## Mouse colon metabolites across healthy, DSS-colitis and Daifu decoction-treated groups

Male C57BL/6 mice received 2.5% dextran sulfate sodium (DSS) in drinking water for 7 days. DSS is a sulfated polysaccharide that damages the colonic epithelium and causes colitis resembling ulcerative colitis. From day 4, some colitic mice were gavaged daily with Daifu decoction (6.4 g/kg), a traditional Chinese herbal formula made from aconite root, dried ginger, cassia bark, indigo naturalis, Sanguisorba root, licorice and Agrimonia, while the others and the healthy controls received water. Colon tissue collected on day 11 was profiled by untargeted LC-MS/MS.

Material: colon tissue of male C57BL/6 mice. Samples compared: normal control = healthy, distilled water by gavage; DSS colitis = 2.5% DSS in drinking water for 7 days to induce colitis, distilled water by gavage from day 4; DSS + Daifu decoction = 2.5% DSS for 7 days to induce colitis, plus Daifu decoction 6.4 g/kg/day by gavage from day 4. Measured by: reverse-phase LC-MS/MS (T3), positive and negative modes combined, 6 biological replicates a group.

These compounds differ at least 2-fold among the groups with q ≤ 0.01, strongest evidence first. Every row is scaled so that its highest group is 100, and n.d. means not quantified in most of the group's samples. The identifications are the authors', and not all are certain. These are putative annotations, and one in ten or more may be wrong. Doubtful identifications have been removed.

S-Adenosylmethionine: normal control = 100, DSS colitis = 3, DSS + Daifu decoction = 10; Glycerophosphocholine: normal control = 100, DSS colitis = 6, DSS + Daifu decoction = 8; PC 18:1_18:1: normal control = 100, DSS colitis = 55, DSS + Daifu decoction = 11; Met-Thr: normal control = 100, DSS colitis = 9, DSS + Daifu decoction = 17; PE 18:0_18:1: normal control = 100, DSS colitis = 47, DSS + Daifu decoction = 9; 3,7-Dihydroxy-12-oxocholanoic acid: normal control = 100, DSS colitis = 6, DSS + Daifu decoction = 11; Hyodeoxycholic acid: normal control = 100, DSS colitis = 12, DSS + Daifu decoction = 6; LPC O-18:1: normal control = 100, DSS colitis = 13, DSS + Daifu decoction = 9; Ala-Tyr: normal control = 100, DSS colitis = 13, DSS + Daifu decoction = 7; beta-Muricholic acid: normal control = 100, DSS colitis = 10, DSS + Daifu decoction = 9; PC 16:0_20:4: normal control = 9, DSS colitis = 56, DSS + Daifu decoction = 100; Allantoin: normal control = 14, DSS colitis = 100, DSS + Daifu decoction = 99; Corticosterone: normal control = 9, DSS colitis = 100, DSS + Daifu decoction = 60; Phosphoenolpyruvic acid: normal control = 100, DSS colitis = 14, DSS + Daifu decoction = 26; Inosine: normal control = 100, DSS colitis = 10, DSS + Daifu decoction = 13; 4-Pyridoxic acid: normal control = 100, DSS colitis = 30, DSS + Daifu decoction = 13; Taurolithocholic acid: normal control = 100, DSS colitis = 13, DSS + Daifu decoction = 38; 2'-Deoxyinosine: normal control = 100, DSS colitis = 20, DSS + Daifu decoction = 16; Glycerophosphoglycerol: normal control = 100, DSS colitis = 15, DSS + Daifu decoction = 23; PE P-16:0/22:6: normal control = 100, DSS colitis = 56, DSS + Daifu decoction = 19; Deoxyguanosine: normal control = 13, DSS colitis = 100, DSS + Daifu decoction = 45; Isocitric acid: normal control = 100, DSS colitis = 14, DSS + Daifu decoction = 19; PE 18:1_18:1: normal control = 100, DSS colitis = 27, DSS + Daifu decoction = 15; FA 18:1: normal control = 100, DSS colitis = 18, DSS + Daifu decoction = 20.
FAD: normal control = 100, DSS colitis = 31, DSS + Daifu decoction = 26; 5-Hydroxyindoleacetic acid: normal control = 19, DSS colitis = 100, DSS + Daifu decoction = 64; PE 18:0_18:2: normal control = 23, DSS colitis = 34, DSS + Daifu decoction = 100; PC 16:0_22:6: normal control = 20, DSS colitis = 34, DSS + Daifu decoction = 100; Glucosamine 6-phosphate: normal control = 100, DSS colitis = 34, DSS + Daifu decoction = 23; Uric acid: normal control = 28, DSS colitis = 100, DSS + Daifu decoction = 99; Biliverdin: normal control = 100, DSS colitis = 31, DSS + Daifu decoction = 35; Palmitic acid: normal control = 100, DSS colitis = 31, DSS + Daifu decoction = 38; Pseudouridine: normal control = 38, DSS colitis = 100, DSS + Daifu decoction = 89; Ureidopropionic acid: normal control = 100, DSS colitis = 36, DSS + Daifu decoction = 39; FA 16:1: normal control = 100, DSS colitis = 35, DSS + Daifu decoction = 50; PS 18:0_20:4: normal control = 38, DSS colitis = 56, DSS + Daifu decoction = 100; Stearoyl ethanolamide: normal control = 37, DSS colitis = 100, DSS + Daifu decoction = 65; 3-Hydroxyoctanoic acid: normal control = 100, DSS colitis = 39, DSS + Daifu decoction = 50.

Many of the compounds shown peak in healthy colon and fall with colitis, including S-adenosylmethionine, glycerophosphocholine, several bile acids and inosine. Purine oxidation products such as uric acid and allantoin, along with corticosterone and deoxyguanosine, peak in colitic tissue and mostly stay high with the decoction. A few polyunsaturated phospholipids, such as PC 16:0_20:4 and PC 16:0_22:6, are highest in the decoction-treated group.